**Blood plasma metabolites in rheumatoid arthritis patients not responding to treatment versus healthy adults (HILIC LC-MS, negative mode)**

Fasting plasma from rheumatoid arthritis patients with moderate to high disease activity (by DAS28) despite treatment with at least one disease-modifying antirheumatic drug (DMARD) was compared with plasma from healthy adults. Patient samples came from a hospital's stored residual specimens. Metabolites were profiled by untargeted HILIC–mass spectrometry in negative ion mode.

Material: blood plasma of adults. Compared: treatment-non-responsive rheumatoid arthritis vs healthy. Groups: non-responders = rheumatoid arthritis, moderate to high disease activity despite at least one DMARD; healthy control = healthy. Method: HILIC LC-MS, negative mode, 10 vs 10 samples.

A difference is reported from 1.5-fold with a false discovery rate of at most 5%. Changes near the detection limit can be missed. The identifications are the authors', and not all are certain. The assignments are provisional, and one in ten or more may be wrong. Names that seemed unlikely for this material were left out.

Of 48 compounds tested, 3 were higher and 1 lower in “non-responders” than in “healthy control”.

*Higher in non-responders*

| name | fold | replicates agreeing |
| --- | --- | --- |
| Glycerophosphocholine | 2.3-fold | 10/10 |
| Taurine | 1.8-fold | 10/10 |
| Stearic acid | 1.7-fold | 9/10 |

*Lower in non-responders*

| metabolite | fold | replicates agreeing |
| --- | --- | --- |
| Met-Gly | 5.6-fold | 9/9 |

Glycerophosphocholine, taurine and stearic acid are higher in the non-responding patients, while the dipeptide Met-Gly is lower. Because every patient was taking antirheumatic drugs, the differences may reflect medication as well as active disease, and patients who responded to treatment show part of the same pattern.